N-Acetylpyrraline

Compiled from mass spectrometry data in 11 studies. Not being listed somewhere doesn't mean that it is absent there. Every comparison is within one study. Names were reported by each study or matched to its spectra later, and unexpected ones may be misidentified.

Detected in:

- blood serum (Mus musculus)  4 studies
- urine (Homo sapiens)  3 studies
- feces (Homo sapiens)  1 study
- blood plasma (Mus musculus)  1 study
- fetal serum (Mus musculus)  1 study
- liver (Mus musculus)  1 study
- blood serum (Rattus norvegicus)  1 study

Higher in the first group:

- Charles River (hyperparasitemia-susceptible) vs Jackson (resistant) vendor mice [blood serum of 7-week-old female C57BL/6 mice]: 1.8x (n=6)
- calorie restriction in two meals (fasted overnight) vs ad libitum feeding (not fasted) [blood serum of 87-week-old female C57BL/6J mice]: 2.4x (n=8)
- postnatal day 56 vs postnatal day 21, vehicle-treated [liver of C57BL/6 mice]: 2.5x (n=6)
- ultra-processed diet vs unprocessed diet (2 weeks each, crossover) [urine (spot and 24-h) of adults in an inpatient feeding trial]: 8.5x (n=20)